Cer 18:1;O2/20:0

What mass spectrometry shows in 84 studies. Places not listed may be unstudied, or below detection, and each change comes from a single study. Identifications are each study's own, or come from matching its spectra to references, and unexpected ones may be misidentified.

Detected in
• blood plasma (Homo sapiens)  9 studies
• liver (Mus musculus)  7 studies
• heart (Mus musculus)  6 studies
• blood serum (Homo sapiens)  4 studies
• brain (Mus musculus)  3 studies
• HCT116 cells (Homo sapiens)  2 studies
• breast milk (Homo sapiens)  2 studies
• blood serum (Mus musculus)  2 studies
• blood plasma (Mus musculus)  2 studies
• colon contents (Mus musculus)  2 studies
• blood serum (Bos taurus)  1 study
• blood plasma (Canis lupus familiaris)  1 study
• lung (Canis lupus familiaris)  1 study
• lung (Canis lupus familiaris with Toxocara canis)  1 study
• kidney marrow (Danio rerio)  1 study
• blood serum (Gallus gallus)  1 study
• blood (Homo sapiens)  1 study
• liver (Homo sapiens)  1 study
• HL-60 cells (Homo sapiens)  1 study
• CEM-T4 cells (Homo sapiens)  1 study
• Jurkat cells (Homo sapiens)  1 study
• MOLT-4 cells (Homo sapiens)  1 study
• ED cells (Homo sapiens)  1 study
• MT-4 cells (Homo sapiens)  1 study
• TL-Om1 cells (Homo sapiens)  1 study
• HEK293T cells (Homo sapiens)  1 study
• iPSC-derived brain organoids (Homo sapiens)  1 study
• colorectal tumor (Homo sapiens)  1 study
• breast cancer xenograft (Homo sapiens with Mus musculus)  1 study
• breast cancer xenograft (Homo sapiens with Mus musculus with Gallus gallus)  1 study
• LIM1215 cells (Homo sapiens)  1 study
• stomach (Homo sapiens)  1 study
• tear fluid (Homo sapiens)  1 study
• N/TERT-1 cells (Homo sapiens)  1 study
• 786-O xenograft tumor (Homo sapiens with Mus musculus)  1 study
• cortical organoids (Homo sapiens)  1 study
• saliva (Homo sapiens)  1 study
• gingiva (Homo sapiens)  1 study
• meningioma (Homo sapiens)  1 study
• AGS cells (Homo sapiens)  1 study
• AGS cells (Homo sapiens with Human gammaherpesvirus 4)  1 study
• breast cancer cell lines (Homo sapiens)  1 study
• gastrocnemius muscle (Mus musculus)  1 study
• epidermis (Mus musculus)  1 study
• EO771 cells (Mus musculus)  1 study
• cancer-associated adipocytes (Mus musculus)  1 study
• skin wound (Mus musculus)  1 study
• spleen B cells (Mus musculus)  1 study
• skin (Mus musculus)  1 study
• inguinal white adipose tissue (Mus musculus)  1 study
• colon (Mus musculus)  1 study
• C2C12 cells (Mus musculus)  1 study
• hepatocytes (Mus musculus)  1 study
• milk (Mus musculus)  1 study
• colon contents (Mus musculus with Toxoplasma gondii)  1 study
• embryonic stem cells (Mus musculus)  1 study
• kidney (Mus musculus)  1 study
• bone marrow-derived megakaryocytes (Mus musculus)  1 study
• cerebral cortex (Mus musculus)  1 study
• macrophages (Mus musculus)  1 study
• retina (Mus musculus)  1 study
• colon contents (Mus musculus with Trichinella spiralis)  1 study
• hippocampus (Mus musculus)  1 study
• skeletal muscle satellite cells (Ovis aries)  1 study
• left ventricle (Papio anubis)  1 study
• blood serum (Sus scrofa)  1 study
• abdominal subcutaneous adipose tissue (Sus scrofa)  1 study
• perivascular adipose tissue (Sus scrofa)  1 study
• bone marrow adipose tissue (Sus scrofa)  1 study
• mesenteric adipose tissue (Sus scrofa)  1 study
• epicardial adipose tissue (Sus scrofa)  1 study
• omental adipose tissue (Sus scrofa)  1 study
• subcutaneous adipose tissue (Sus scrofa)  1 study
• intermuscular adipose tissue (Sus scrofa)  1 study
• mammary adipose tissue (Sus scrofa)  1 study
• pericardial adipose tissue (Sus scrofa)  1 study
• perirenal adipose tissue (Sus scrofa)  1 study
• retroperitoneal adipose tissue (Sus scrofa)  1 study
• spleen-associated adipose tissue (Sus scrofa)  1 study
• liver (Sus scrofa)  1 study
• blubber (Tursiops truncatus)  1 study

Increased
• C6-ceramide vs DMSO, EBV-infected cells — human AGS gastric carcinoma cells — 4.4× (n=3)
• fatal vs asymptomatic COVID-19 — serum of adult COVID-19 patients without major comorbidities — 2× (n=16)
• Trichinella spiralis infection (8 dpi) vs uninfected — colon contents of male C57BL/6 mice — 3.5× (n=6)
• Fatp4 knockout vs heterozygous control — ceramide fraction of free lipids from epidermis of newborn mice — 7.4× (n=4)
• high-fat diet vs control diet — liver of male ICR mice — 1.5× (n=6)

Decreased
• Epstein-Barr virus infected vs uninfected, both untreated — human AGS gastric carcinoma cells — 3.1× (n=3)
• Epstein-Barr virus infected vs uninfected, both DMSO-treated — human AGS gastric carcinoma cells — 2.7× (n=3)
• Fatp4 knockout with Fatp1 transgene vs Fatp4 knockout — ceramide fraction of free lipids from epidermis of newborn mice — 5.8× (n=4)
• ECI2 overexpression vs negative control vector — human HCT116 colorectal cancer cells — 3.6× (n=3)